## Staphylococcus aureus BPH2900 metabolites: human serum versus RPMI 1640

Staphylococcus aureus BPH2900, a bloodstream isolate, was grown overnight in brain heart infusion broth and then incubated in pooled human serum for 2 h or in the defined medium RPMI 1640. Washed cells were extracted and analysed by targeted GC–MS/MS. Serum contains host fatty acids, lipids and metabolites not found in RPMI, so the comparison shows how the bacterium adapts to blood-like conditions.

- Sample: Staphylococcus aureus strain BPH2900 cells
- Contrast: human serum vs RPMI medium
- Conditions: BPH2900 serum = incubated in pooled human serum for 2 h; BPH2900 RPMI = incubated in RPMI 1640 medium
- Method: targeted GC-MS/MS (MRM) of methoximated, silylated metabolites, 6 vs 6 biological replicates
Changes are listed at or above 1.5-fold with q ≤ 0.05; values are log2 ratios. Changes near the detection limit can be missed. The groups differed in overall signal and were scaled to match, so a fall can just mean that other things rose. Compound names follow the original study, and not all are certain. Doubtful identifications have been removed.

Of 131 compounds compared, 25 were higher and 18 lower in “BPH2900 serum” than in “BPH2900 RPMI”.

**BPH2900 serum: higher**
- Linoleic acid; +6.0
- Palmitoleic acid; +4.1
- Oleic acid; +3.8
- Lysine; +2.7
- 3-Hydroxy-3-methylglutaric acid; +2.3
- Glutamine; +1.9
- Phosphoenolpyruvic acid; +1.8
- 2-Hydroxy-3-methylbutyric acid; +1.7
- Putrescine; +1.7
- Palmitic acid; +1.6
- Valine; +1.5
- Alanine; +1.5
- 2-Phosphoglyceric acid; +1.4
- 3-Phosphoglyceric acid; +1.3
- Glucaric acid; +1.1
- myo-Inositol; +1.1
- Dimethylglycine; +1.1
- Methionine; +1.1
- 2-Hydroxyglutaric acid; +1.1
- Nicotinic acid; +1.0
- Glycolic acid; +1.0
- Adenosine; +0.9
- 1-Hexadecanol; +0.8
- Stearic acid; +0.7
- Nicotinamide; +0.6

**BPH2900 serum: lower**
- Cystine; -3.9
- Ribose; -3.7
- N-Acetylserine; -2.5
- Cysteine; -2.0
- Arabinose; -1.8
- Mannitol; -1.5
- Asparagine; -1.2
- Maltose; -1.1
- Urea; -1.1
- 3-Hydroxyisovaleric acid; -1.0
- N-Acetylornithine; -0.9
- Xylitol; -0.9
- Ribose 5-phosphate; -0.8
- Glucose 6-phosphate; -0.7
- Homocysteine; -0.7
- Phenylpyruvic acid; -0.7
- 2-Aminopimelic acid; -0.7
- Adipic acid; -0.6

Linoleic acid shows the largest rise, about 63-fold, with palmitoleic and oleic acid also up more than 14-fold, in line with incorporation of host unsaturated fatty acids, although some may be serum lipid adhering to the cells. Cystine, an RPMI component, falls about 14-fold and ribose about 13-fold. Phosphoenolpyruvate and 2- and 3-phosphoglycerate increase.